PE O-18:1_20:4

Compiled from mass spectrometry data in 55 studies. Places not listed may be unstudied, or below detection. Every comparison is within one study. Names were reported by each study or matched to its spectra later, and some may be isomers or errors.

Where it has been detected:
- blood serum (Homo sapiens) [7 studies]
- blood plasma (Homo sapiens) [5 studies]
- heart (Mus musculus) [3 studies]
- blood serum (Mus musculus) [3 studies]
- liver (Mus musculus) [2 studies]
- kidney marrow (Danio rerio) [1 study]
- liver (Eleutheronema tetradactylum) [1 study]
- HCT116 cells (Homo sapiens) [1 study]
- HL-60 cells (Homo sapiens) [1 study]
- MDA-MB-231 cells (Homo sapiens) [1 study]
- colorectal tumor (Homo sapiens) [1 study]
- breast cancer xenograft (Homo sapiens with Mus musculus) [1 study]
- breast cancer xenograft (Homo sapiens with Mus musculus with Gallus gallus) [1 study]
- NCI-H460 cells (Homo sapiens) [1 study]
- 786-O xenograft tumor (Homo sapiens with Mus musculus) [1 study]
- uterine fluid (Homo sapiens) [1 study]
- OVCAR-8 cells (Homo sapiens) [1 study]
- 786-O cells (Homo sapiens) [1 study]
- corpus callosum (Homo sapiens) [1 study]
- PANC-1 cells (Homo sapiens) [1 study]
- SW1990 cells (Homo sapiens) [1 study]
- lung (Mus musculus) [1 study]
- chondrocytes (Mus musculus) [1 study]
- cancer-associated adipocytes (Mus musculus) [1 study]
- colon (Mus musculus) [1 study]
- medial prefrontal cortex (Mus musculus) [1 study]
- BV-2 cells (Mus musculus) [1 study]
- skin wound (Mus musculus) [1 study]
- hepatocytes (Mus musculus) [1 study]
- left ventricle (Mus musculus) [1 study]
- brain (Mus musculus) [1 study]
- subcutaneous adipose tissue (Mus musculus) [1 study]
- CD8-positive T cells (Mus musculus) [1 study]
- kidney (Mus musculus) [1 study]
- RAW264.7 cells (Mus musculus) [1 study]
- megakaryocytes (Mus musculus) [1 study]
- cerebral cortex (Mus musculus) [1 study]
- longissimus dorsi muscle (Ovis aries) [1 study]
- colon (Rattus norvegicus) [1 study]
- blood serum (Rattus norvegicus) [1 study]
- oocytes (Sus scrofa) [1 study]
- backfat (Sus scrofa) [1 study]
- liver (Sus scrofa) [1 study]

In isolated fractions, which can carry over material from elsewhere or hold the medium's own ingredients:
- brain, synaptic junctions (Mus musculus) [1 study]
- brain, crude synaptosomal fraction (Rattus norvegicus) [1 study]
- brain, synaptosomes (Rattus norvegicus) [1 study]
- brain, synaptic junctions (Rattus norvegicus) [1 study]

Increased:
- two-hit HFpEF (high-fat diet + L-NAME) vs control, in heart tissue of mice: 2.7× (n=3)

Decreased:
- 96 h after activation vs naive (0 h), in splenic CD8+ T cells from 8-week-old C57BL/6J mice, cultured in vitro: 2× (n=3)
- ECI2 overexpression vs negative control vector, in human HCT116 colorectal cancer cells: 1.6× (n=3)
- FSG67 vs DMSO vehicle, both 7 days with thrombopoietin, in megakaryocytes from bone marrow of C57BL/6J mice: 1.6× (n=3)
- Triacsin C vs DMSO vehicle, both 7 days with thrombopoietin, in megakaryocytes from bone marrow of C57BL/6J mice: 1.8× (n=3)
- Acaca deficiency vs control, day 8 after LCMV infection, in donor T follicular helper cells sorted from spleens of mouse recipients 8 days after LCMV infection: 2× (n=4)